Lipid species detected in the inner ears of 3-week-old wild-type male mice

Both inner ears were dissected from 3-week-old male wild-type mice, littermates of mice with an inner-ear-targeted Acsl4 disruption, and their lipids were profiled by normal-phase liquid chromatography–mass spectrometry. Acsl4 is an acyl-CoA synthetase that prefers arachidonic acid and other polyunsaturated fatty acids, so it shapes how these chains are built into membrane phospholipids. This page lists the lipid species found in normal inner ear tissue at an age shortly after hearing onset.

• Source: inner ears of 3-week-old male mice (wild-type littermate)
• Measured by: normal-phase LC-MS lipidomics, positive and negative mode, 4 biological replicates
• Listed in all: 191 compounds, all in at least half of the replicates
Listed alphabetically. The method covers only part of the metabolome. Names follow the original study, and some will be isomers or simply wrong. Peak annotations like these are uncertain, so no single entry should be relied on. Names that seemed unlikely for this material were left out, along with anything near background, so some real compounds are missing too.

name	detected in
Arachidic acid	3/4
Behenic acid	4/4
CE 16:0	4/4
CE 16:1	4/4
CE 18:0	4/4
CE 18:1	4/4
CE 18:2	4/4
CE 20:4	4/4
CE 22:6	4/4
Cer 18:1;O2/24:0	4/4
Cer 34:1;O2	4/4
Cer 36:1;O2	4/4
Cer 38:1;O2	4/4
Cer 40:1;O2	4/4
Cer 42:2;O2	4/4
Cholesterol	4/4
CL 70:8	4/4
CL 72:4	3/4
CL 72:6	4/4
CL 72:7	4/4
CL 72:8	4/4
DG 32:0	4/4
DG 32:1	4/4
DG 34:0	4/4
DG 34:1	4/4
DG 34:2	4/4
DG 36:1	4/4
DG 36:2	4/4
DG 36:3	4/4
DG 36:4	4/4
FA 16:1	4/4
FA 18:1	4/4
FA 18:2	4/4
FA 18:3	4/4
FA 20:1	4/4
FA 20:2	4/4
FA 20:4	4/4
FA 20:5	4/4
FA 22:4	4/4
FA 22:5	4/4
FA 22:6	4/4
FA 24:1	4/4
Lauric acid	3/4
Lignoceric acid	4/4
LPA 16:0	4/4
LPA 18:1	4/4
LPA 20:4	4/4
LPC 14:0	4/4
LPC 16:0	4/4
LPC 16:1	4/4
LPC 18:0	4/4
LPC 18:1	4/4
LPC 18:2	4/4
LPC 20:3	4/4
LPC 20:4	4/4
LPC 22:6	4/4
LPC O-16:0	4/4
LPC O-18:0	4/4
LPE 16:0	4/4
LPE 18:0	4/4
LPE 18:1	4/4
LPE 18:2	4/4
LPG 20:4	4/4
LPI 16:0	4/4
LPI 18:0	4/4
LPI 18:1	4/4
LPI 18:2	4/4
LPI 20:4	4/4
LPS 16:0	4/4
LPS 18:0	4/4
LPS 18:1	4/4
LPS 20:4	4/4
LPS 22:6	4/4
Myristic acid	4/4
PA 32:0	4/4
PA 34:1	4/4
PA 34:2	3/4
PA 36:1	4/4
PA 36:2	4/4
PA 36:4	4/4
PA 38:4	4/4
PA 38:5	2/4
PA 38:6	2/4
PA 40:6	4/4
Palmitic acid	4/4
PC 30:0	4/4
PC 32:0	4/4
PC 32:1	4/4
PC 32:2	4/4
PC 34:1	4/4
PC 34:2	4/4
PC 34:3	4/4
PC 34:4	4/4
PC 36:1	3/4
PC 36:2	4/4
PC 36:3	4/4
PC 36:4	4/4
PC 36:5	4/4
PC 36:6	4/4
PC 38:5	4/4
PC 38:6	4/4
PC O-32:0	4/4
PC O-32:1	4/4
PC O-34:1	4/4
PC O-34:2	4/4
PE 32:0	4/4
PE 32:1	4/4
PE 34:1	4/4
PE 34:2	4/4
PE 34:3	4/4
PE 36:1	4/4
PE 36:2	4/4
PE 36:3	4/4
PE 36:4	4/4
PE 36:5	4/4
PE 36:6	4/4
PE 38:3	3/4
PE 38:4	4/4
PE 38:5	4/4
PE 38:6	4/4
PE 38:7	4/4
PE 40:4	4/4
PE 40:6	4/4
PE 40:7	4/4
PE O-32:1	4/4
PE O-32:2	4/4
PE O-34:2	4/4
PE O-34:3	4/4
PE O-36:2	4/4
PE O-36:3	4/4
PE O-36:5	4/4
PE O-38:2	4/4
PE O-38:3	4/4
PE O-38:4	2/4
PE O-38:5	4/4
PE O-38:6	4/4
PE O-38:7	4/4
PE O-40:4	4/4
PE O-40:5	4/4
PE O-40:6	4/4
PE O-40:7	4/4
PE O-40:8	4/4
PG 32:0	4/4
PG 32:1	4/4
PG 34:1	4/4
PG 34:2	4/4
PG 36:1	4/4
PG 36:2	4/4
PG 36:4	4/4
PG 38:4	4/4
PG 38:6	4/4
PI 32:0	4/4
PI 32:1	4/4
PI 34:1	4/4
PI 34:2	4/4
PI 36:1	4/4
PI 36:2	4/4
PI 36:4	4/4
PI 38:4	4/4
PI 38:5	4/4
PI 38:6	4/4
PI 40:4	4/4
PI 40:6	4/4
PS 34:1	4/4
PS 36:1	4/4
PS 38:4	4/4
PS 38:6	4/4
PS 40:6	4/4
S1P 18:1;O2	4/4
SM 34:1;O2	4/4
SM 36:1;O2	4/4
SM 38:1;O2	4/4
SM 40:1;O2	4/4
SM 40:2;O2	4/4
SM 42:1;O2	4/4
SM 42:2;O2	4/4
Stearic acid	4/4
TG 48:1	4/4
TG 48:2	4/4
TG 50:1	4/4
TG 50:2	4/4
TG 50:3	4/4
TG 52:1	4/4
TG 52:2	4/4
TG 52:3	4/4
TG 52:4	4/4
TG 54:2	4/4
TG 54:3	4/4
TG 54:4	4/4
TG 54:5	4/4
TG 54:6	4/4

The species cover most major lipid classes, including phosphatidylcholines and ethanolamines, ether-linked (O-) PE species, sphingomyelins, ceramides, cardiolipins, cholesteryl esters, triacylglycerols, free fatty acids and a broad set of lysophospholipids, among them lysophosphatidic acids. Arachidonate (20:4) and docosahexaenoate (22:6) chains appear in several classes, such as PE 38:4, PI 38:4 and CE 20:4. The dissected inner ear includes bone and vascular tissue, so some species, triacylglycerols in particular, may partly come from marrow, fat or blood and not from sensory epithelium.